Title: Polar metabolites in fasting human urine from adults born prematurely, negative-mode HILIC LC-MS

Fasting urine was collected from adults in a clinical cohort of people born prematurely, a group studied for long-term lung outcomes. Each sample was diluted with water to a common specific gravity, a measure of urine concentration, so that differences in hydration do not dominate the signal. Polar metabolites were separated by hydrophilic interaction chromatography and detected by mass spectrometry in negative ionization mode, which favours acids, sulfates and glucuronides.

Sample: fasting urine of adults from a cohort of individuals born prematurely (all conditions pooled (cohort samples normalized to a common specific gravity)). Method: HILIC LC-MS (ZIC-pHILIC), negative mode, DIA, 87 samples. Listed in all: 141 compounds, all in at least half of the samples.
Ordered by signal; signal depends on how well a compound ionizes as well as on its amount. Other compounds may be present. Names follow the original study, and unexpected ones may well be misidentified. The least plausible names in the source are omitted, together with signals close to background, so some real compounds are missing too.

- Sulfate
- Creatinine
- Pseudouridine
- Glucose
- N-Acetylaspartic acid
- cis-Aconitic acid
- 7-Methylxanthine
- Taurine
- Dihydrocaffeic acid 3-sulfate
- 4-Pyridoxic acid
- Quinic acid
- Ferulic acid 4-sulfate
- 1-Methylhistidine
- Xanthine
- Pyroglutamic acid
- 3-Hydroxyhippuric acid
- 3-Hydroxy-3-methylglutaric acid
- 5-Acetylamino-6-amino-3-methyluracil
- N-Acetylglutamic acid
- Glucuronic acid
- 2-Hydroxyglutaric acid
- Vanillic acid 4-sulfate
- Glutamine
- N-Acetyltaurine
- 3-(3-Hydroxyphenyl)propionic acid sulfate
- 4-Hydroxyhippuric acid
- Histidine
- Dopamine 3-O-sulfate
- Mannose
- p-Cresol glucuronide
- N6-Acetyllysine
- Xanthosine
- N-Acetylneuraminic acid
- Salicyluric acid
- 2-Oxoglutaric acid
- Vanillylmandelic acid
- Xylitol
- Androsterone glucuronide
- 4-Hydroxyphenyllactic acid
- N-Acetylasparagine
- 1,3-Dimethyluric acid
- Carnosine
- N-Acetylglutamine
- Quinolinic acid
- N-Acetylthreonine
- Suberylglycine
- 4-Hydroxyphenylacetic acid sulfate
- Orotidine
- 4-Acetamidobutanoic acid
- Hypoxanthine
- 2-Hydroxybutyric acid
- 7-Methylguanine
- N-Acetylhistidine
- Pro-Hyp
- Dimethylarginine
- Allantoin
- 3-Hydroxyisovaleric acid
- 1,3,7-Trimethyluric acid
- Cinnamoylglycine
- Kynurenic acid
- N-alpha-Acetylcitrulline
- Vanilloylglycine
- Indolylacryloylglycine
- Serine
- Dehydroepiandrosterone sulfate
- 4-Ethylphenyl sulfate
- Hydroxyphenylacetylglycine
- N-Acetylarginine
- Phenylalanine
- Methylsuccinic acid
- N-Acetyltryptophan
- Malic acid — found in 85 of 87
- Asparagine
- Orotic acid
- Tiglylglycine
- Threonine
- Isovalerylglycine
- Urocanic acid
- 2-Furoylglycine
- 1-Methylguanosine
- Tryptophan
- N2,N2-Dimethylguanosine
- Azelaic acid
- 4-Vinylphenol sulfate
- Succinic acid
- N-Acetylleucine
- Vanillactic acid
- Uracil
- Anserine
- Pantoic acid
- 2-Oxoadipic acid
- N6,N6-Dimethyllysine
- Homocitrulline
- Glutamic acid
- 4-Methylcatechol 1-sulfate
- Paraxanthine
- N2-Acetyllysine
- Xanthurenic acid
- N-Acetylserine
- Indoxyl glucuronide
- 2-Aminoadipic acid
- 2-Hydroxyisocaproic acid
- 11-Oxo-androsterone glucuronide
- Glutarylglycine
- Leucine
- Dihydroferulic acid 4-O-sulfate
- Inosine
- Indolelactic acid
- Protocatechuic acid
- Lysine
- 3-Methylglutaconic acid
- Hydroxyphenylacetic acid
- 2-Methylguanosine
- Erythritol
- Valine
- Sarcosine
- Glycocholic acid
- Phenylacetylglycine
- 1-Methyladenosine
- Aspartic acid
- Sebacic acid
- Uridine
- Imidazole-4-acetic acid
- Trigonelline
- Methionine sulfoxide
- Salicylic acid
- Homovanillic acid sulfate — found in 86 of 87
- Creatine riboside
- MHPG glucuronide
- Alanine
- 3-Hydroxybutyric acid
- Methionine
- 2-Hydroxy-3-methylpentanoic acid
- Glycochenodeoxycholic acid
- N-Acetylhistamine
- Acetaminophen glucuronide
- Daidzein 7-O-glucuronide
- 3-(3-Hydroxyphenyl)propanoic acid — found in 86 of 87
- Stachydrine
- Phenylpropionylglycine
- Tyramine O-sulfate

Inorganic sulfate and creatinine lead the list, followed by pseudouridine, a modified nucleoside released during RNA turnover and excreted unchanged. Many high-ranking compounds are sulfate or glycine conjugates of plant phenolics made by the liver and gut microbes (dihydrocaffeic, ferulic and vanillic acid sulfates, hydroxyhippuric acids), and several are caffeine breakdown products such as 7-methylxanthine and 5-acetylamino-6-amino-3-methyluracil. Diet and medication therefore shape much of this profile.